Title: DGDG 34:0

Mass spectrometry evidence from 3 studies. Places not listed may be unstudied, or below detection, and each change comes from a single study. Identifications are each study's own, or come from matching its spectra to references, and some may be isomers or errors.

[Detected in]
- seedling (Arabidopsis thaliana) — 1 study
- leaf (Solanum lycopersicum) — 1 study
- fruit pericarp (Solanum lycopersicum) — 1 study
- berry (Vitis vinifera) — 1 study